== Small molecules in Pseudarthrobacter oxydans culture supernatant, negative-mode LC-MS ==

Pseudarthrobacter oxydans strain BS20, a rhizosphere actinobacterium chosen for a two-member synthetic community, was grown alone in tryptic soy broth at 27 °C for three days. Cell-free supernatant was extracted with organic solvent and profiled by untargeted reverse-phase LC-MS in negative ion mode. The supernatant contains the bacterium's excreted products together with the unconsumed broth, which is made from casein and soy digests.

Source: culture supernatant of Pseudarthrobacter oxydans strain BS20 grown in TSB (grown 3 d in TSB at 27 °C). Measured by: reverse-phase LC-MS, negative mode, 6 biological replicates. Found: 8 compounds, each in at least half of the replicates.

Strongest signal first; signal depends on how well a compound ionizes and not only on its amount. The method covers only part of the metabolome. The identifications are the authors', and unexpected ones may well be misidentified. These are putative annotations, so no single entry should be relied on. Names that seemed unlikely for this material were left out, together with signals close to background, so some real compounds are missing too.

Met-Glu; 2-Isopropylmalic acid; Asp-Ile; N-Acetylglutamic acid; 2-Hydroxyglutaric acid; N-Acetylleucine; Asp-Thr; 2-Oxoglutaric acid.

Met-Glu and Asp-Ile rank high, and Asp-Thr is also detected; these dipeptides probably come largely from the peptone digests in the broth. 2-Isopropylmalic acid, an intermediate of leucine biosynthesis, is also prominent. No uninoculated medium was described, so bacterial products cannot be separated cleanly from leftover broth.